**TG 18:1_38:3**

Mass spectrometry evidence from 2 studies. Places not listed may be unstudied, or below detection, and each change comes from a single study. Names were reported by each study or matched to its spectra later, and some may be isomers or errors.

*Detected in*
* breast cancer cell lines (Homo sapiens) — 1 study
* EO771 cells (Mus musculus) — 1 study

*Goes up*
* mouse EO771 breast cancer cells | palmitoleic acid (5 µM, 2 days) vs DMSO | 3.2× (n=3)